# Ser-Gly

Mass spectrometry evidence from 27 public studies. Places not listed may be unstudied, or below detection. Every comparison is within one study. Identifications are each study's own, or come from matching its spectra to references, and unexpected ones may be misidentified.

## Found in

- feces (Mus musculus): 4 studies
- feces (Homo sapiens): 3 studies
- cecal contents (Mus musculus): 2 studies
- intestinal contents (Mus musculus): 2 studies
- intestinal contents (Acrossocheilus fasciatus): 1 study
- whole larva (Bombyx mori): 1 study
- antler tip mesenchyme (Cervus nippon): 1 study
- cultured cells (Chlorella): 1 study
- intestinal contents (Cyprinus carpio): 1 study
- liver (Eleutheronema tetradactylum): 1 study
- cecum (Gallus gallus): 1 study
- jejunal contents (Gallus gallus): 1 study
- diabetic foot ulcer (Homo sapiens with Staphylococcus aureus): 1 study
- left atrial appendage (Homo sapiens): 1 study
- colon (Macaca fascicularis): 1 study
- intestine (Mus musculus): 1 study
- liver (Mus musculus): 1 study
- intestinal contents (Mus musculus with Escherichia coli): 1 study
- colonic contents (Ovis aries): 1 study
- flower (Piper sarmentosum): 1 study
- fruit (Piper sarmentosum): 1 study
- root (Piper sarmentosum): 1 study

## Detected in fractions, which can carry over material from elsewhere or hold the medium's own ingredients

- cultured cells, culture medium (Streptomyces sp. HU2014): 1 study